# Plasma lipids in advanced steroid-induced osteonecrosis of the femoral head versus healthy adults

This comparison uses fasting EDTA plasma from adults whose femoral head osteonecrosis followed short-term high-dose glucocorticoid therapy. They had reached ARCO stage III or IV, in which the dead subchondral bone collapses and the joint deforms. Controls were healthy adults seen at routine hospital check-ups. Lipids were extracted with MTBE and methanol and measured by C30 reverse-phase LC-MS/MS in positive ion mode.

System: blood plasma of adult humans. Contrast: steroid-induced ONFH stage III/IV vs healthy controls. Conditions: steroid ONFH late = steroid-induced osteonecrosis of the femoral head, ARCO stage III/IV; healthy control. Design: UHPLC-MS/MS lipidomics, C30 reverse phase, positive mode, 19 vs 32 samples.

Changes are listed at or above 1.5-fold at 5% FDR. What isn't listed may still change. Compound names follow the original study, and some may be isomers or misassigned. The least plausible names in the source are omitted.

Of 116 compounds compared, 8 were higher and 1 lower in “steroid ONFH late” than in “healthy control”.

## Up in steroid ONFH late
HexCer 18:1;O2/24:0: 3.7x, 16/19 agree; CAR 3:0: 2.6x, 18/19 agree; Phenylacetylglutamine: 2.4x, 17/19 agree; CAR 5:0: 2.2x, 17/19 agree; LPC P-18:1: 1.9x, 16/19 agree; PC 16:0_22:4: 1.8x, 18/19 agree; LPC 18:1: 1.8x, 16/19 agree; LPC 22:5: 1.7x, 16/19 agree.

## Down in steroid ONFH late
Proline: 1.9x, 17/19 agree.

The strongest rise was in the hexosylceramide HexCer 18:1;O2/24:0. Propionylcarnitine (CAR 3:0), CAR 5:0 and phenylacetylglutamine were also higher, and proline fell. Controls were recruited separately from the patients, so demographic or treatment differences could account for part of the pattern.